Title: WE 33:0

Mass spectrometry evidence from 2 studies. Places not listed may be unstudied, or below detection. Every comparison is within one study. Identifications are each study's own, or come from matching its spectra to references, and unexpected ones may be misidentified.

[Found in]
cultured cells (Euglena gracilis) [1 study]
hot spring microbial mat (microbial community) [1 study]

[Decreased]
4 h hypoxia vs aerated, wild-type Z strain after 2 days of culture — cells of Euglena gracilis — 4.5x (n=3)
24 h hypoxia vs aerated, wild-type Z strain after 2 days of culture — cells of Euglena gracilis — 14x (n=3)
4 h hypoxia vs aerated, wild-type Z strain after 4 days of culture — cells of Euglena gracilis — 24x (n=3)
24 h hypoxia vs aerated, wild-type Z strain after 4 days of culture — cells of Euglena gracilis — 34x (n=3)
24 h hypoxia vs aerated, bleached SM-ZK strain after 2 days of culture — cells of Euglena gracilis — 20x (n=3)